Title: Flavonoids in stems compared with roots of Hemerocallis citrina

Stems and roots of field-grown Hemerocallis citrina cv. Datonghuanghua, a daylily cultivated for food and medicine, were compared. Each organ was pooled from fifteen plants, freeze-dried, extracted in aqueous methanol and profiled for flavonoids by widely targeted LC-MS/MS. Roots grow underground and are not exposed to light, which drives much flavonol synthesis in aerial parts.

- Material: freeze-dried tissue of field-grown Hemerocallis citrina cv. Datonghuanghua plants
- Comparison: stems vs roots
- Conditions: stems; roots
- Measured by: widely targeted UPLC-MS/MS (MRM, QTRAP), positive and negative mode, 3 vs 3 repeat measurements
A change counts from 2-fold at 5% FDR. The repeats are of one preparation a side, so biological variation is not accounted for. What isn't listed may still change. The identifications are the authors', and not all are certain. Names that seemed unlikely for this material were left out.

Of 12 compounds compared, 10 were higher and none lower in “stems” than in “roots”.

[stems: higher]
Metabolite	Fold change	Consistent replicates
Isorhamnetin	180-fold	3/3
Isoquercitrin (tentative)	95-fold	3/3
Luteolin 7-glucoside	37-fold	3/3
Kaempferol	29-fold	3/3
Quercetin	22-fold	3/3
Quercitrin	20-fold	3/3
Catechin	7.4-fold	3/3
Apigenin	7.3-fold	3/3

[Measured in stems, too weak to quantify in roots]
Metabolite	Replicates detected
Kaempferol 3-O-rutinoside	3/3
Isoorientin	3/3

The stem excess includes quercetin-type flavonols such as isorhamnetin, isoquercitrin, quercetin and quercitrin, together with kaempferol and luteolin 7-glucoside. Kaempferol 3-O-rutinoside and isoorientin were not detected in roots. Each organ came from a single pooled harvest and the three replicates are repeat extractions of it, so the comparison does not capture variation between plants.